# Zeatin

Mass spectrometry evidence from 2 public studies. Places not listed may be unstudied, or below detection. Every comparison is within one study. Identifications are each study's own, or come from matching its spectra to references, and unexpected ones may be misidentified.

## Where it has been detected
  seed (Chenopodium album) | 1 study
  bract (Ephedra monosperma) | 1 study
  stem (Ephedra monosperma) | 1 study

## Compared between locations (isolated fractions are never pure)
  stem vs bract, first developmental stage — Ephedra monosperma — 5.5-fold higher (n=3)
  stem vs bract, second developmental stage — Ephedra monosperma — 6.2-fold higher (n=3)
  stem vs bract, third developmental stage — Ephedra monosperma — 5.6-fold higher (n=3)
  stem vs bract, fourth developmental stage — Ephedra monosperma — 4.2-fold higher (n=3)